## 2-Hydroxydecanedioic acid

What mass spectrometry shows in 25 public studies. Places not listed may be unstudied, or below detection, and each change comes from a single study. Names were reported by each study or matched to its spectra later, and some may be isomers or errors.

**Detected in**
* blood plasma (Homo sapiens); 6 studies
* blood serum (Homo sapiens); 4 studies
* feces (Homo sapiens); 4 studies
* blood serum (Mus musculus); 4 studies
* urine (Homo sapiens); 2 studies
* colostrum (Homo sapiens); 1 study
* patient-derived xenograft tumor (Homo sapiens with Mus musculus); 1 study
* meconium (Homo sapiens); 1 study
* cecal contents (Mus musculus); 1 study
* gastrocnemius muscle (Mus musculus); 1 study
* blood plasma (Mus musculus); 1 study
* fetal serum (Mus musculus); 1 study
* brain (Mus musculus); 1 study
* liver (Mus musculus); 1 study
* feces (Mus musculus); 1 study
* cecal content (Rattus norvegicus); 1 study
* blood serum (Rattus norvegicus); 1 study
* blood serum (Sus scrofa); 1 study
* heart (Sus scrofa); 1 study

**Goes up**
* blood serum of 87-week-old female C57BL/6J mice; calorie restriction in two meals (fasted overnight) vs ad libitum feeding (not fasted): 1.6-fold (n=8)

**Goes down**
* venous blood serum of healthy adult men; natural bodybuilders vs untrained men, at rest: 1.9-fold (n=7)
* blood serum of 24-week-old FVB mice; high-fat diet vs control diet, both wild type: 3.1-fold (n=6)
* blood serum of 24-week-old FVB mice; high-fat diet vs control diet, both Hi-MYC: 3.7-fold (n=6)
* blood serum of 87-week-old female C57BL/6J mice; 8 h time-restricted feeding (fasted overnight) vs ad libitum feeding (not fasted): 1.5-fold (n=7)